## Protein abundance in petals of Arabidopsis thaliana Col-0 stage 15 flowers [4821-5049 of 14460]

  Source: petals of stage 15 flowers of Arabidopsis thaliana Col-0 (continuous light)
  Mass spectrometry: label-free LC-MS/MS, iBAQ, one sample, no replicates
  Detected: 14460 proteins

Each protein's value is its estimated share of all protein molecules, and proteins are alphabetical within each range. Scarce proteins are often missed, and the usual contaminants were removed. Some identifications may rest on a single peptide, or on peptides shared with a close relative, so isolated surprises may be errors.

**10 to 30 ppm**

| symbol | description |
| --- | --- |
| AAAS | Aladin |
| AAE20 | Benzoate--CoA ligase, peroxisomal |
| AAK6 | Adenylate kinase isoenzyme 6 homolog |
| AAP5 | Amino acid permease 5 |
| ABCA7 | ABC transporter A family member 7 |
| ABCB1 | ABC transporter B family member 1 |
| ABCB28 | ABC transporter B family member 28 |
| ABCG7 | ABC transporter G family member 7 |
| ACA9 | Calcium-transporting ATPase 9, plasma membrane-type |
| AGD14 | Probable ADP-ribosylation factor GTPase-activating protein AGD14 |
| AHL2 | AT-hook motif nuclear-localized protein 2 |
| ALG9 | Alpha-1,2-mannosyltransferase ALG9 |
| APRF1 | Protein ANTHESIS POMOTING FACTOR 1 |
| APSR1 | Protein ALTERED PHOSPHATE STARVATION RESPONSE 1 |
| APUM2 | Pumilio homolog 2 |
| ARAD1 | Probable arabinosyltransferase ARAD1 |
| ARL2 | ADP-ribosylation factor-like protein 2 |
| ASB1 | Anthranilate synthase beta subunit 1, chloroplastic |
| ASK1 | Shaggy-related protein kinase alpha |
| At1g09160 | Probable protein phosphatase 2C 5 |
| At1g12460 | Probable LRR receptor-like serine/threonine-protein kinase At1g12460 |
| At1g15410 | Uncharacterized protein At1g15410 |
| At1g16700 | NADH dehydrogenase [ubiquinone] iron-sulfur protein 8-B, mitochondrial |
| At1g16705 | P300/CBP acetyltransferase-related protein-like protein |
| At1g16960 | DC-UbP/UBTD2 N-terminal domain-containing protein |
| At1g23580 | DUF220 domain-containing protein |
| At1g24350 | AT1G24350 protein |
| At1g25420 | Uncharacterized protein At1g25420 |
| At1g26740 | Large ribosomal subunit protein bL32m |
| At1g29840 | Alpha/beta-Hydrolases superfamily protein |
| At1g45150 | Alpha-1,6-mannosyl-glycoprotein 2-beta-N-acetylglucosaminyltransferase |
| At1g51560 | CREG-like beta-barrel domain-containing protein |
| At1g52320 | Kinesin-like protein |
| At1g53645 | Uncharacterized protein At1g53645 |
| At1g64950 | Cytochrome P450 |
| AT1G65540 |  |
| At1g67950 | RRM domain-containing protein |
| At1g72410 | COP1-interacting protein-like protein |
| At1g73850 | DNA ligase (DUF1666) |
| AT1G77420 |  |
| At1g77840 | Probable eukaryotic translation initiation factor 5-2 |
| At1g78520 | Carbohydrate-binding X8 domain superfamily protein |
| At2g19340 | Uncharacterized protein At2g19340 |
| At2g19790 | AP-4 complex subunit sigma |
| At2g22805 | Putative defensin-like protein 189 |
| At2g32150 | Haloacid dehalogenase-like hydrolase (HAD) superfamily protein |
| At2g37400 | Uncharacterized protein |
| At2g40110 | Protein yippee-like |
| At2g41040 | Uncharacterized methyltransferase At2g41040, chloroplastic |
| At2g41900 | Zinc finger CCCH domain-containing protein 30 |
| At2g42230 | TBCC domain-containing protein 1 |
| At2g46000 | At2g46000 |
| At3g03080 | 2-alkenal reductase [NAD(P)(+)] |
| At3g03340 | Uncharacterized protein At3g03340 |
| At3g07660 | Flocculation protein (DUF1296) |
| At3g08910 | J domain-containing protein |
| At3g10130 | Heme-binding-like protein At3g10130, chloroplastic |
| At3g13060 | YTH domain-containing family protein |
| At3g25545 | AT3g25550/MWL2_17 |
| At3g26460 | Major latex protein-like |
| At3g29185 | Uncharacterized protein At3g29185 |
| At3g55605 | At3g55605 |
| At3g56120 | tRNA (guanine(37)-N(1))-methyltransferase 1 |
| At3g57340 | J domain-containing protein |
| At3g62240 | Putative zinc-finger protein |
| At4g03120 | U1 small nuclear ribonucleoprotein C |
| At4g05150 | Uncharacterized protein AT4g05150 |
| At4g08320 | TPR8 |
| At4g09340 | Uncharacterized protein AT4g09340 |
| At4g09620 | Uncharacterized protein At4g09620 |
| At4g12580 | At4g12580 |
| At4g15520 | tRNA/rRNA methyltransferase SpoU type domain-containing protein |
| At4g15930 | Dynein light chain |
| At4g18440 | Adenylosuccinate lyase |
| At4g20150 | Excitatory amino acid transporter |
| At4g26130 | AT4g26130/F20B18_240 |
| At4g30600 | AT4g30600/F17I23_60 |
| At4g33400 | Dem-like protein |
| At4g36680 | Small ribosomal subunit protein mL103 (rPPR7) |
| At4g38890 | tRNA-dihydrouridine(47) synthase [NAD(P)(+)]-like |
| AT5G01430 |  |
| At5g05710 | PH domain-containing protein |
| At5g10020 | Probable inactive receptor kinase At5g10020 |
| At5g13350 | (thale cress) hypothetical protein |
| At5g14790 | TOG domain-containing protein |
| At5g19130 | GPI transamidase component family protein / Gaa1-like family protein |
| At5g22040 | At5g22040 |
| At5g38640 | Translation initiation factor eIF2B subunit delta |
| At5g41330 | BTB/POZ domain-containing protein At5g41330 |
| At5g41870 | At5g41870 |
| At5g44620 | AT5G44620 protein |
| At5g44860 | (thale cress) hypothetical protein |
| At5g45020 | AT5g45020/K21C13_21 |
| At5g46620 | (thale cress) hypothetical protein |
| At5g49210 | AT5g49210/K21P3_8 |
| At5g50380 | Exocyst subunit Exo70 family protein |
| At5g51880 | Fe2OG dioxygenase domain-containing protein |
| At5g64500 | Probable sphingolipid transporter spinster homolog 2 |
| ATHX | Thioredoxin X, chloroplastic |
| ATJ13 | Chaperone protein dnaJ 13 |
| ATP1 | Probable pterin-4-alpha-carbinolamine dehydratase, chloroplastic |
| BCAT1 | Branched-chain-amino-acid aminotransferase 1, mitochondrial |
| BIG2 | Brefeldin A-inhibited guanine nucleotide-exchange protein 2 |
| CALS5 | Callose synthase 5 |
| CAMTA5 | Calmodulin-binding transcription activator 5 |
| CAO | Signal recognition particle 43 kDa protein, chloroplastic |
| CBC1 | Serine/threonine-protein kinase 54 |
| CBSDUF6 | DUF21 domain-containing protein At4g33700 |
| CCZ1B | Vacuolar fusion protein CCZ1 homolog B |
| CDC48E | Cell division control protein 48 homolog E |
| CKB1 | Casein kinase II subunit beta-1 |
| CKL12 | Casein kinase 1-like protein 12 |
| CML29 | Probable calcium-binding protein CML29 |
| CRWN3 | Protein CROWDED NUCLEI 3 |
| CSLA2 | Glucomannan 4-beta-mannosyltransferase 2 |
| CYP40 | Peptidyl-prolyl cis-trans isomerase CYP40 |
| CYP59 | Peptidyl-prolyl cis-trans isomerase CYP59 |
| DIR14 | Dirigent protein 14 |
| DIR7 | Dirigent protein 7 |
| ECA3 | Calcium-transporting ATPase 3, endoplasmic reticulum-type |
| ECH | Golgi apparatus membrane protein-like protein ECHIDNA |
| ECT2 | YTH domain-containing protein ECT2 |
| ELI5 | Phenylacetaldehyde synthase |
| ELM1 | Mitochondrial fission protein ELM1 |
| EMB86 | Alanine--tRNA ligase, chloroplastic/mitochondrial |
| ENODL18 | Early nodulin-like protein 18 |
| FAO4B | Long-chain-alcohol oxidase FAO4B |
| FLA4 | Fasciclin-like arabinogalactan protein 4 |
| GRIK1 | Serine/threonine-protein kinase GRIK1 |
| HAB2 | Protein phosphatase 2C 7 |
| HAM1 | Histone acetyltransferase of the MYST family 1 |
| HDA15 | Histone deacetylase 15 |
| HDA5 | Histone deacetylase 5 |
| HIPP34 | Heavy metal-associated isoprenylated plant protein 34 |
| HTD1 | Protein HEAT STRESS TOLERANT DWD 1 |
| HUA1 | Zinc finger CCCH domain-containing protein 37 |
| IDH3 | Isocitrate dehydrogenase [NAD] regulatory subunit 3, mitochondrial |
| IMPA3 | Importin subunit alpha-3 |
| IPS1 | Inositol-3-phosphate synthase isozyme 1 |
| IPUT1 | Inositol phosphorylceramide glucuronosyltransferase 1 |
| IRX12 | Laccase-4 |
| JAR1 | Jasmonoyl--L-amino acid synthetase JAR1 |
| KEA2 | K(+) efflux antiporter 2, chloroplastic |
| LAC11 | Laccase-11 |
| LRK10L-2.6 | Protein SUPPRESSOR OF NPR1-1 CONSTITUTIVE 4 |
| LSF2 | Phosphoglucan phosphatase LSF2, chloroplastic |
| LSM5 | Sm-like protein LSM5 |
| LUP2 | Amyrin synthase LUP2 |
| MBF1A | Multiprotein-bridging factor 1a |
| MES1 | Methylesterase 1 |
| MEX1 | Maltose excess protein 1, chloroplastic |
| MOS4 | Pre-mRNA-splicing factor SPF27 homolog |
| MPK7 | Mitogen-activated protein kinase 7 |
| MRF2 | MA3 DOMAIN-CONTAINING TRANSLATION REGULATORY FACTOR 2 |
| MRPL11 |  |
| MSL1 | Mechanosensitive ion channel protein 1, mitochondrial |
| NADK3 | NADH kinase |
| NAP1 | Protein NAP1 |
| NEET | CDGSH iron-sulfur domain-containing protein NEET |
| NET2D | Protein NETWORKED 2D |
| NPC1 | Non-specific phospholipase C1 |
| NPF8.1 | Protein NRT1/ PTR FAMILY 8.1 |
| NUDT26 | Nudix hydrolase 26, chloroplastic |
| OEP61 | Outer envelope protein 61 |
| OHP2 | Light-harvesting complex-like protein OHP2, chloroplastic |
| OMA1 | Mitochondrial metalloendopeptidase OMA1 |
| OMR1 | Threonine dehydratase biosynthetic, chloroplastic |
| OSCA1.8 | Hyperosmolality-gated Ca2+ permeable channel 1.8 |
| OVA3 | Glutamate--tRNA ligase, chloroplastic/mitochondrial |
| PAP20 | Probable purple acid phosphatase 20 |
| PAP22 | Purple acid phosphatase 22 |
| PAT09 | Probable protein S-acyltransferase 9 |
| PFD5 | Prefoldin subunit 5 |
| PGL1 | Probable 6-phosphogluconolactonase 1 |
| PI4KA1 | Phosphatidylinositol 4-kinase alpha 1 |
| PNC2 | Peroxisomal adenine nucleotide carrier 2 |
| PRA1B3 | PRA1 family protein B3 |
| PRS1 | Ribose-phosphate pyrophosphokinase 1, chloroplastic |
| PUB42 | Putative U-box domain-containing protein 42 |
| PUX7 | Plant UBX domain-containing protein 7 |
| QSOX2 | Sulfhydryl oxidase 2 |
| RABA2D | Ras-related protein RABA2d |
| RABA4B | Ras-related protein RABA4b |
| RABF2A | Ras-related protein RABF2a |
| RABG3D | Ras-related protein RABG3d |
| RBL3 | RHOMBOID-like protein 3 |
| RBP47B | Polyadenylate-binding protein RBP47B |
| RD29A | Low-temperature-induced 78 kDa protein |
| RER1A | Protein RER1A |
| RGLG3 | E3 ubiquitin-protein ligase RGLG3 |
| RH12 | DEAD-box ATP-dependent RNA helicase 12 |
| RLF | Cytochrome b5 domain-containing protein RLF |
| RPA2B | Replication protein A 32 kDa subunit B |
| RPL2-C | Large ribosomal subunit protein uL2my, C-terminal part |
| rpl23-A | Large ribosomal subunit protein uL23cz/uL23cy |
| RPL28 | Large ribosomal subunit protein bL28c |
| rpl33 | Large ribosomal subunit protein bL33c |
| RPS16-2 | Small ribosomal subunit protein bS16m/bS16c |
| rps2 | Small ribosomal subunit protein uS2c |
| RPS5B | Small ribosomal subunit protein uS7y |
| RS31 | Serine/arginine-rich splicing factor RS31 |
| SAC8 | Phosphoinositide phosphatase SAC8 |
| SCYL2B | SCY1-like protein 2 B |
| SEU | Transcriptional corepressor SEUSS |
| SK1 | Shikimate kinase 1, chloroplastic |
| SNL2 | Paired amphipathic helix protein Sin3-like 2 |
| SSL9 | Protein STRICTOSIDINE SYNTHASE-LIKE 9 |
| STE1 | Delta(7)-sterol-C5(6)-desaturase 1 |
| STY13 | Serine/threonine-protein kinase STY13 |
| STY8 | Serine/threonine-protein kinase STY8 |
| SYP61 | Syntaxin-61 |
| SYTF |  |
| THO3 | THO complex subunit 3 |
| TIC | Protein TIME FOR COFFEE |
| TIC21 | Protein TIC 21, chloroplastic |
| TIC62 | Protein TIC 62, chloroplastic |
| TIM14-1 | Mitochondrial import inner membrane translocase subunit TIM14-1 |
| TOM2AH2 | Tetraspanin-18 |
| TOM7-1 | Mitochondrial import receptor subunit TOM7-1 |
| TON1A | Protein TONNEAU 1a |
| TPS6 | Alpha,alpha-trehalose-phosphate synthase [UDP-forming] 6 |
| U2AF35B | Splicing factor U2af small subunit B |
| UGT87A2 | UDP-glycosyltransferase 87A2 |
| VIP6 | Protein CTR9 homolog |
| VTI12 | Vesicle transport v-SNARE 12 |
| WIT1 | WPP domain-interacting tail-anchored protein 1 |
| XI-2 | Myosin-6 |
| ycf3 | Photosystem I assembly protein Ycf3 |
| YSL7 | Probable metal-nicotianamine transporter YSL7 |